**Metabolites detected in Tremella fuciformis fruiting bodies by negative-mode LC-MS**

Fruiting bodies of the edible jelly fungus Tremella fuciformis (silver ear) were harvested from one strain grown either on a wheat bran and cottonseed hull mix in bottles or on traditional Cyclobalanopsis oak logs. Tremella grows together with a companion fungus, Annulohypoxylon stygium, which was co-inoculated and which it relies on to break down the wood. Methanol extracts were profiled by reverse-phase liquid chromatography with mass spectrometry in negative ion mode, and the names reported here cover both substrates together.

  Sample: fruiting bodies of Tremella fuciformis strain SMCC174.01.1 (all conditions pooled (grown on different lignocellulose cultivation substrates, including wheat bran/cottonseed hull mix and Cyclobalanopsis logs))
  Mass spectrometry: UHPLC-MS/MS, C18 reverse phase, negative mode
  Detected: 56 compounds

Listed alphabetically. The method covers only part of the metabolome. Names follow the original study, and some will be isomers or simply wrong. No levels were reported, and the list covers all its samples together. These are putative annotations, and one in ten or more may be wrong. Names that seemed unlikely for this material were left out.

2-Aminoadipic acid; 2-Hydroxyglutaric acid; 2-Isopropylmalic acid; 2-Methylbutyric acid; 2-Oxobutanoic acid; 2-Oxoglutaric acid; 3-Hydroxy-3-methylglutaric acid; 4-Hydroxybenzoic acid; Adenine; ADP; ADP-ribose; Ala-Ala; Ala-Ile.
AMP; Arabinose; Arabitol; Arginine; Asparagine; Carnitine; Citric acid; Coenzyme A; Cystathionine; Ergothioneine; FAD; FMN; Gluconic acid.
Gluconolactone; Glucuronic acid; Glutamic acid; Glutamine; Gly-Pro; Glycerophosphocholine; Guanosine; Histidine; Isocitric acid; LPC 16:0; LPC 18:0; LPC 18:1; LPE 18:0.
Malic acid; Mannitol; N-Acetylglucosamine; N-Acetylglutamic acid; NMN; Ornithine; Phenylalanine; Riboflavin; Serine; Threonine; Thymidine; Trehalose; UDP.
UDP-galactose; UMP; Xanthine; Xanthosine.

The list holds compounds typical of fungi, including the polyols arabitol and mannitol, the storage sugar trehalose, and ergothioneine, an antioxidant made by many fungi. 2-Aminoadipic acid fits the alpha-aminoadipate route that fungi use to make lysine. Because Tremella fruits in close association with its companion fungus, some compounds may come from hyphae of that partner.